Title: Serum metabolites of young broiler chickens on a basal diet (HILIC LC-MS, positive ion mode)

Male white-feathered broilers (a Cobb × Hy-Line Brown cross) were fed a commercial basal diet for three weeks. They served as controls in a feeding trial of wet-fermented brewer's spent grains. Serum was collected from the wing vein after a 12-hour fast, and polar metabolites and lipids were measured by hydrophilic-interaction chromatography with positive-mode electrospray mass spectrometry.

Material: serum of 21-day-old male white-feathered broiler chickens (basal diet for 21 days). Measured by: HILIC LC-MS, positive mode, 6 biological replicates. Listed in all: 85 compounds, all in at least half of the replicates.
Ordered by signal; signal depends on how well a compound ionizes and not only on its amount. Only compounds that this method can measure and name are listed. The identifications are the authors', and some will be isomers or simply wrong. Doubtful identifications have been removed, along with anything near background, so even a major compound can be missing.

1. LPC 16:0
2. SM 34:1;O2
3. Hypoxanthine
4. Choline
5. Betaine
6. PC 16:0_18:1
7. LPC 18:2
8. Proline
9. LPC O-16:0
10. Homoarginine
11. Creatine
12. Phenylalanine
13. Nicotinamide
14. SM 18:1;O2/18:0
15. Leucine
16. Dimethylglycine
17. LPC P-16:0
18. Lysine
19. Pro-Hyp
20. Valine
21. CAR 2:0
22. ADMA
23. Carnitine
24. LPE 18:1
25. Threonine
26. N6,N6,N6-Trimethyllysine
27. Tyrosine
28. Glycerophosphocholine
29. Glutamine
30. Alanine
31. Methionine
32. LPC 14:0
33. Anserine
34. Cytidine
35. Tryptophan
36. 7-Methylguanine
37. 3-Methylhistidine
38. LPC 17:0
39. Arginine
40. 1-Methylhistidine
41. PC 16:0_16:0
42. 4-Hydroxyproline
43. Pipecolic acid
44. Serotonin
45. Trimethylamine N-oxide
46. N6-Acetyllysine
47. PC 14:0_16:0
48. 1-Methylguanosine
49. N2,N2-Dimethylguanosine
50. Phosphocholine
51. 1-Methylinosine
52. Carnosine
53. CAR 16:0
54. Cystine
55. Serine
56. 4-Guanidinobutanoic acid
57. CAR 18:1
58. Kynurenic acid
59. CAR 18:0
60. CAR 4:0
61. Adenosine
62. gamma-Glu-Gln
63. Asparagine
64. PE 18:0_18:2
65. Aspartic acid
66. Creatinine
67. Thiamine
68. Glycerophosphoethanolamine
69. CAR 5:0
70. Methionine sulfoxide
71. Pi-Methylimidazoleacetic acid
72. CAR 6:0
73. Glutarylcarnitine
74. CAR 4:0;OH
75. Guanosine
76. Cystathionine
77. Glycine
78. Cysteine-glutathione disulfide
79. gamma-Glu-Phe
80. 5-Hydroxylysine
81. CAR 3:0
82. gamma-Glu-Ala
83. Nicotinic acid
84. gamma-Glu-Glu
85. Phosphate

Phospholipids give the strongest signals, led by lysophosphatidylcholine 16:0 and sphingomyelin 34:1. Hypoxanthine, choline and betaine are next. The histidine dipeptides anserine and carnosine are detected alongside the methylhistidines, as are a series of acylcarnitines from acetylcarnitine up to long-chain species.